Title: Asp-Lys

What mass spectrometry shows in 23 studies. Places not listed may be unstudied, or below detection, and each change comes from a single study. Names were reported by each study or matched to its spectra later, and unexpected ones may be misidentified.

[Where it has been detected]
feces (Homo sapiens)  3 studies
feces (Mus musculus)  2 studies
colon contents (Mus musculus)  2 studies
whole larva (Bombyx mori)  1 study
root (Cucurbita pepo)  1 study
hindgut (Cyprinus carpio)  1 study
hindgut (Cyprinus carpio with Aeromonas hydrophila)  1 study
mycelium (Fusarium oxysporum)  1 study
cecal contents (Gallus gallus)  1 study
cultured cells (Komagataella phaffii)  1 study
intestinal contents (Micropterus salmoides)  1 study
cecal contents (Mus musculus)  1 study
heart left ventricle (Mus musculus)  1 study
kidney (Mus musculus)  1 study
colon (Rattus norvegicus)  1 study
shoot (Solanum tuberosum)  1 study

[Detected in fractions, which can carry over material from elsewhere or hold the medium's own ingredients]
cultured cells, culture medium (Enterococcus faecium)  1 study
cultured cells, culture medium (Lacticaseibacillus rhamnosus)  1 study
cultured cells, culture medium (Limosilactobacillus fermentum)  1 study
root, root exudates (Musa acuminata)  1 study

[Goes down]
infants vs their mothers, 3 months postpartum, in stool of human infants vs stool of postpartum mothers: 15-fold (n=41)
myocardial ischemia-reperfusion (infarct border zone) vs sham, in left ventricular myocardium of male C57BL/6J mice: 1.7-fold (n=8)
200 mM NaCl vs water (1 day), in roots of Cucurbita pepo cv. Xinhu 105 seedlings: 2.7-fold (n=3)